== Effect of field warming on rice leaf metabolites 30 days after flowering (negative-ion LC-MS) ==

Field-grown rice was warmed during grain filling, by about 2.3 °C by day and 4.3 °C by night, or kept at ambient temperature. Leaves were sampled 30 days after flowering, late in grain filling when leaves are senescing, and profiled by untargeted reversed-phase LC-MS in negative ion mode. Leaf amino acids are a main source of nitrogen for grain protein.

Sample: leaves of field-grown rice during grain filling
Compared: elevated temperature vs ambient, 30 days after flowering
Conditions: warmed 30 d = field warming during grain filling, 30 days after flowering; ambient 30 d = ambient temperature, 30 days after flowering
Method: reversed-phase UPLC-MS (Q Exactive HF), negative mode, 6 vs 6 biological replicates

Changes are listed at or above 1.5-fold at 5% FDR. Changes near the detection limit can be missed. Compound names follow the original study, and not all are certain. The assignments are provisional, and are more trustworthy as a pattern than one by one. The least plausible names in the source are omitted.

Of 66 compounds compared, 3 were higher and 11 lower in “warmed 30 d” than in “ambient 30 d”.

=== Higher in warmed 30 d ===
Raffinose | 1.9-fold
SQMG 16:0 | 1.8-fold
Trehalose | 1.8-fold

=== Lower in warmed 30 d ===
LPI 16:0 | 4-fold
Serine | 3.5-fold
12-OPDA | 2.1-fold
Histidine | 2-fold
Gluconic acid | 1.8-fold
Aspartic acid | 1.8-fold
LPI 18:3 | 1.7-fold
4-Hydroxycinnamic acid | 1.6-fold
Glycerol 3-phosphate | 1.6-fold
Threonine | 1.5-fold
Tyrosine | 1.5-fold

Several free amino acids are lower in warmed leaves, including serine (3.5-fold), histidine, aspartic acid, threonine and tyrosine. The sugars raffinose and trehalose, which are often associated with stress, are higher under warming, as is the sulfolipid SQMG 16:0.